**Lipids of human CEM-T4 T-cell acute lymphoblastic leukemia cells (negative-ion lipidomics)**

CEM-T4 is a subline of CCRF-CEM, a T-cell acute lymphoblastic leukemia line that is not infected with HTLV-1. Here it serves as a comparison for adult T-cell leukemia lines. Washed whole cells were extracted with methyl tert-butyl ether and methanol and profiled by reverse-phase LC-MS in negative-ion mode, which favours acidic and ethanolamine-containing lipids.

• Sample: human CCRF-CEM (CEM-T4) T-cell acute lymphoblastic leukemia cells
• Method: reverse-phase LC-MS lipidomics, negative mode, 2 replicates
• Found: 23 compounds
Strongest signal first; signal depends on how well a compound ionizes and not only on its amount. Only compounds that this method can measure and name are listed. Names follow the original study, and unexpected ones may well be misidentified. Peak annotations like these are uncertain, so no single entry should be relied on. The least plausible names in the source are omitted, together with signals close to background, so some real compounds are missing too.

PE 18:0_18:1; Cer 18:1;O2/24:0; PE 18:0_18:2; PE 16:0_18:1; PI 18:1_20:4; PE 18:1_22:6; Cer 18:0;O2/16:0; Cer 18:1;O2/22:0; CL 16:0_18:0_18:1_18:2; Cer 18:0;O2/22:0; CL 16:0_16:0_18:1_18:2; FA 22:4; LPE 18:1; PS 18:1_18:1; UDP-N-acetylglucosamine; PC O-18:0/22:6; Cer 18:1;O2/20:0; Cer 18:1;O2/14:0; CL 18:0_18:1_18:2_20:4; LPE P-16:0; LPC 20:4; LPC O-18:1: detected in 1 of 2; LPC 22:5: detected in 1 of 2.

Phosphatidylethanolamines give the strongest signals, led by PE 18:0_18:1, followed by a very long-chain ceramide (Cer 18:1;O2/24:0). Cardiolipins, the signature lipid of the inner mitochondrial membrane, are among the stronger signals. Choline lipids ionize poorly in negative mode, so their low signals should not be read as low abundance.